# Metabolite changes between 7 and 10 days after flowering in grains of japonica rice cultivar Nipponbare

Developing grains of the field-grown japonica rice cultivar Nipponbare were compared at 10 and 7 days after flowering, early in endosperm development and reserve filling. Freeze-dried grain was extracted with aqueous methanol and analysed by reverse-phase LC-MS in positive mode.

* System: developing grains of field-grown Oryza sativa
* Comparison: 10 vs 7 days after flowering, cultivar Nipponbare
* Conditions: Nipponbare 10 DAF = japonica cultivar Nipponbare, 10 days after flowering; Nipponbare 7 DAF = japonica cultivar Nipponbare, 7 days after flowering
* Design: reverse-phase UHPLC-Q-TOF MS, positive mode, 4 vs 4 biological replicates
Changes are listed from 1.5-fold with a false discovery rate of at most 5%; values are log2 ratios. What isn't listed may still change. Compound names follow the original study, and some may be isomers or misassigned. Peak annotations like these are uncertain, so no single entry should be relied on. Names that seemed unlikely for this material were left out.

Of 52 compounds tested, 3 were higher and 5 lower in “Nipponbare 10 DAF” than in “Nipponbare 7 DAF”.

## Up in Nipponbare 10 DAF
{"Compound": "Tricin 7-glucoside", "Log2 fold change": "+1.9", "Same direction in": "4/4"}
{"Compound": "LPC 14:0", "Log2 fold change": "+1.7", "Same direction in": "4/4"}
{"Compound": "Tricin", "Log2 fold change": "+1.0", "Same direction in": "4/4"}

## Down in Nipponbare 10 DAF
{"Compound": "Spermidine", "Log2 fold change": -4.1, "Same direction in": "4/4"}
{"Compound": "Cucurbic acid", "Log2 fold change": -3.5, "Same direction in": "4/4"}
{"Compound": "Pipecolic acid", "Log2 fold change": -1.8, "Same direction in": "4/4"}
{"Compound": "Riboflavin", "Log2 fold change": -0.7, "Same direction in": "4/4"}
{"Compound": "Phytocassane C", "Log2 fold change": -0.7, "Same direction in": "4/4"}

Spermidine falls nearly eighteenfold and cucurbic acid, a jasmonate-related compound, about elevenfold. Pipecolic acid also declines. The flavone tricin and its 7-glucoside increase, so this flavonoid starts to build up within a few days.